Title: Lipid changes in mouse bone marrow-derived dendritic cells 18 hours after HSV-1 infection

Bone marrow cells from C57BL/6J mice were differentiated into dendritic cells with GM-CSF. The cells were then infected with herpes simplex virus type 1 strain F at a multiplicity of infection of 3, or mock-infected, and harvested 18 hours later. Lipid extracts were analysed by reverse-phase LC-MS in positive ion mode. HSV-1 infects dendritic cells and impairs their maturation, migration and T-cell priming, and it is reported to promote the build-up of neutral lipid droplets.

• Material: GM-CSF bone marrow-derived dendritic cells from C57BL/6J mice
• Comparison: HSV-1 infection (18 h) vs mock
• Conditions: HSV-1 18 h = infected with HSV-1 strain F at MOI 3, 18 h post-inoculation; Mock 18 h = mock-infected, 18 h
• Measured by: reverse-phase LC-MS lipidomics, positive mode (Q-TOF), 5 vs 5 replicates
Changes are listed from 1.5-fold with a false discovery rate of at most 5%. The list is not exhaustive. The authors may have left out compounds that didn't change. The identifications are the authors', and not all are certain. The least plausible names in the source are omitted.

Of 57 compounds tested, 33 were higher and none lower in “HSV-1 18 h” than in “Mock 18 h”.

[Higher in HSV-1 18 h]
compound	fold	replicates agreeing
TG 14:0_18:1_22:6	4x	5/5
TG 52:7	3.6x	5/5
TG 14:0_16:0_20:5	3.5x	5/5
TG 14:0_18:1_20:5	3.5x	5/5
TG 16:1_18:1_22:6	3.2x	5/5
TG 16:0_18:1_22:6	3x	5/5
TG 14:0_18:2_18:2	2.8x	5/5
TG 14:0_16:0_22:5	2.7x	5/5
TG 14:0_16:1_18:1	2.7x	5/5
ST 27:2;O	2.7x	5/5
TG 16:1_16:1_18:1	2.7x	5/5
Cer 18:0;O2/24:0;O	2.5x	5/5
TG 14:0_18:1_22:5	2.4x	5/5
Cer 36:1;O2	2.3x	5/5
TG 16:0_18:1_20:4	2.3x	5/5
TG 53:4	2.2x	5/5
TG 16:0_16:1_18:1	2.1x	5/5
TG 17:1_18:1_18:1	2x	5/5
TG 16:1_18:1_18:1	2x	5/5
TG 18:0_18:0_18:1	2x	5/5
TG 18:1_18:1_18:2	1.9x	5/5
Cer 38:0;O3	1.9x	5/5
TG 16:0_17:1_18:1	1.9x	5/5
Cer 34:0;O2	1.8x	5/5
Cer 18:1;O2/22:1	1.8x	4/5
TG 18:0_18:1_20:4	1.8x	5/5
Cer 18:1;O2/16:0	1.8x	5/5
TG 16:0_18:1_22:5	1.7x	5/5
TG 18:0_18:1_18:1	1.7x	5/5
DG 18:0_18:1	1.7x	5/5
TG O-51:1	1.6x	4/5
TG 18:0_18:1_20:1	1.6x	4/5
TG 16:0_18:0_18:0	1.6x	4/5

Every lipid that changed went up, and most of them are triacylglycerols, the main storage lipid of lipid droplets. The largest increases are in species carrying myristate (14:0) together with long polyunsaturated chains such as 20:5 and 22:6. Several ceramides, including saturated dihydroceramide forms, rise as well. HSV-1 drives these cells toward apoptosis, so part of the shift may come from dying cells.